Metabolite changes in Camellia sinensis 'Fuding Dabaicha' shoots after 12 hours of withering

Fresh tea shoots (one bud with three leaves) were spread to wither at 30 °C and 47% relative humidity, the first and main step in making white tea. Samples taken after 12 hours were compared with unwithered leaves from the same harvest. Hot-water extracts were profiled by untargeted LC-MS in positive ion mode.

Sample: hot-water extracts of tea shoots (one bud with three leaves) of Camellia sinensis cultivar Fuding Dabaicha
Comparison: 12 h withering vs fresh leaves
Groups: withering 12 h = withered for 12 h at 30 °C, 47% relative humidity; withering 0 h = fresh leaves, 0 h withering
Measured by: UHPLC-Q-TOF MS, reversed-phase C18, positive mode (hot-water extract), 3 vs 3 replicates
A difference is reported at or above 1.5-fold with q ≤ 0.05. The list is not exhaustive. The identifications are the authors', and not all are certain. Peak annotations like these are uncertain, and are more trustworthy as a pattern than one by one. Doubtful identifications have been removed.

Of 79 compounds compared, 15 were higher and 12 lower in “withering 12 h” than in “withering 0 h”.

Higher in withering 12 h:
Tyrosine (tentative): 15-fold, q=5e-08
Valine (tentative): 12-fold, q=2e-05
Theaflavin (tentative): 11-fold, q=8e-07
Leucine (tentative): 10-fold, q=3e-07
Phenylalanine (tentative): 9.7-fold, q=1e-07
Lysine (tentative): 8.9-fold, q=4e-07
Isoleucine (tentative): 8.7-fold, q=3e-07
Proline (tentative): 8.1-fold, q=3e-07
Epicatechin 3-O-(3-O-methylgallate): 3-fold, q=8e-07
N-(1-Deoxy-1-fructosyl)leucine: 2.7-fold, q=5e-05
Histidine (tentative): 2.6-fold, q=1e-05
Tryptophan (tentative): 2.6-fold, q=9e-07
Glycerophosphocholine: 2.4-fold, q=1e-06
Threonine (tentative): 2.1-fold, q=4e-05
Epigallocatechin 3-methylgallate: 1.9-fold, q=5e-06

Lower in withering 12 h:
Theanine glucoside: 4.9-fold, q=3e-06
1-Methylxanthine: 3-fold, q=1e-06
Galloyl glucose: 2.5-fold, q=9e-07
Theasinensin C: 2.1-fold, q=0.0002
Theasinensin F: 1.9-fold, q=3e-05
ADP: 1.8-fold, q=0.001
Epicatechin 3-glucoside: 1.7-fold, q=0.0005
Glutamic acid (tentative): 1.7-fold, q=0.001
Procyanidin B3: 1.6-fold, q=4e-05
Kaempferol 3-(6''-galloylglucoside): 1.6-fold, q=0.005
Aspartic acid (tentative): 1.5-fold, q=0.0007
Epigallocatechin digallate: 1.5-fold, q=0.0005

Free amino acids dominate the increases: tyrosine, valine, leucine, phenylalanine, lysine, isoleucine and proline rise about 8- to 15-fold as the detached leaves lose water. Theaflavin also rises, indicating some catechin oxidation during withering. Theanine glucoside, galloyl glucose and 1-methylxanthine decrease.